Title: Metabolites in Toona sinensis rhizosphere soil under mild karst rocky desertification (negative-mode LC-MS)

Rhizosphere soil was dug from around Toona sinensis (Chinese toon) trees in plantation plots in karst western Hunan that were rated as mildly rocky-desertified, based on rock exposure, vegetation cover and soil depth. Soil from three trees per plot was pooled, sieved and extracted with methanol for untargeted reverse-phase LC-MS in negative ion mode. Soil metabolites come from roots, microbes and decaying organic matter together, so the source of any compound cannot be assigned from this survey alone.

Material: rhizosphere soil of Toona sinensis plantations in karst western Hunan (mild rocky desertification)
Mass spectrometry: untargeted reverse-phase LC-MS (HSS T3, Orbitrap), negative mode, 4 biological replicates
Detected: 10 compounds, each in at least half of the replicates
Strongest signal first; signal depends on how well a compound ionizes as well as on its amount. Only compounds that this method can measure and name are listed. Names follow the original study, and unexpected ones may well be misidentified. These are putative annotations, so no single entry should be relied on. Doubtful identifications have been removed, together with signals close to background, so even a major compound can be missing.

Rank,Compound
1,alpha-Linolenic acid
2,Myristic acid
3,Pentadecanoic acid
4,Malic acid
5,Lignoceric acid
6,Fructose
7,Succinic acid
8,4-Hydroxyphenylpyruvic acid
9,Uridine
10,Deoxyguanosine

Free fatty acids (alpha-linolenic, myristic and pentadecanoic acid) lead the list, followed by organic acids (malic, succinic), lignoceric acid and a sugar. Names come from database matching in an untargeted survey and should be read as annotations.